Metabolite changes in Huang Suan after 10 days of fermentation compared with the fresh mix (negative mode)

Huang Suan is a Guizhou fermented vegetable made from young rapeseed pods and Allium chrysanthum, with a little baijiu added. It ferments spontaneously at 20 °C and becomes dominated by lactic acid bacteria. This comparison sets bottles sampled at day 10 against the day-0 starting material, profiled by untargeted LC-MS in negative ion mode.

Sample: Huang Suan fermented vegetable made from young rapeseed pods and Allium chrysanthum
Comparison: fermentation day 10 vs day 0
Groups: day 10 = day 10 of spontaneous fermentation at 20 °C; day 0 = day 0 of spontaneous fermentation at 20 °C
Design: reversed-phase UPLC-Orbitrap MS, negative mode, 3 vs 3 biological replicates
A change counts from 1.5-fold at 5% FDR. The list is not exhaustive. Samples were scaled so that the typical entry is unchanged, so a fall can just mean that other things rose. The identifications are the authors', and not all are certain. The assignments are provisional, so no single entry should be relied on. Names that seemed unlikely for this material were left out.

Of 67 compounds compared, 18 were higher and 25 lower in “day 10” than in “day 0”.

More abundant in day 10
name,fold,consistent replicates,q
2-Hydroxyisocaproic acid,190×,3/3,4e-08
Indolelactic acid,170×,3/3,2e-08
Mannitol,85×,3/3,3e-07
9-HODE,26×,3/3,4e-08
Quinic acid,21×,3/3,3e-05
Dehydroascorbic acid,17×,3/3,2e-06
Citrulline,14×,3/3,8e-07
Isorhamnetin,12×,3/3,7e-06
Syringic acid,10×,3/3,2e-06
Phenylalanine,3.6×,3/3,9e-05
Abscisic acid,3.3×,3/3,2e-06
Xanthine,2.8×,3/3,0.004
4-Acetamidobutanoic acid,2.2×,3/3,8e-05
Threonine,2×,3/3,0.0001
Phe-Phe,1.7×,3/3,2e-05
Phe-Val,1.7×,3/3,3e-06
Threonic acid,1.6×,3/3,9e-06
Azelaic acid,1.6×,3/3,4e-06

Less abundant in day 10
name,fold,consistent replicates,q
Neoglucobrassicin,120×,3/3,3e-06
Gluconapin,97×,3/3,4e-06
Glucobrassicin,92×,3/3,2e-08
Coumaroyl hexoside,90×,3/3,8e-05
Inosine,61×,3/3,0.0001
Citric acid,56×,3/3,1e-05
Malic acid,49×,3/3,2e-06
2-Oxoglutaric acid,47×,3/3,4e-06
Isoquercitrin,13×,3/3,2e-07
Gluconic acid,13×,3/3,1e-07
Astragalin,11×,3/3,2e-07
Caffeic acid,7.7×,3/3,7e-07
LPE 18:1,6.8×,3/3,9e-07
4-Methoxyglucobrassicin,6.2×,3/3,3e-07
Pyruvic acid,5.7×,3/3,0.0008
Tryptophan,4.8×,3/3,2e-06
Feruloyl hexoside,4.7×,3/3,8e-06
gamma-Glutamyl-S-allylcysteine,3.4×,3/3,5e-06
LPE 18:2,3.3×,3/3,4e-06
Glyceric acid,3.3×,3/3,7e-06
Uridine,3×,3/3,0.0003
Asn-Leu,2.1×,3/3,0.02
Ala-Ile,2×,3/3,2e-05
Glucose,1.8×,3/3,0.0002
LPE 16:0,1.7×,3/3,0.0001

The largest increases are in 2-hydroxyisocaproic acid, indolelactic acid and mannitol, all typical products of lactic acid bacteria. The glucosinolates neoglucobrassicin, gluconapin and glucobrassicin, together with coumaroyl hexoside, inosine and the organic acids citric, malic and 2-oxoglutaric acid, decline roughly 50- to 125-fold. Tryptophan is lower than at day 0 while indolelactic acid, a product of tryptophan, is much higher.